**20-Hydroxy-LTB4**

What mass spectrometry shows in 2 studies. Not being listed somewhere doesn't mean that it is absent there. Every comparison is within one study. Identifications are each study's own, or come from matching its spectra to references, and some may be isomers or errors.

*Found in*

colon (Mus musculus) | 1 study
bronchoalveolar lavage fluid (Mus musculus) | 1 study
bronchoalveolar lavage fluid (Mus musculus with Influenza A virus) | 1 study

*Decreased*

bronchoalveolar lavage fluid of C57BL/6 mice; influenza PR8 infection (day 6) vs PBS mock: 1.6-fold (n=5)
bronchoalveolar lavage fluid of C57BL/6 mice; influenza PR8 infection (day 9) vs PBS mock: 1.6-fold (n=5)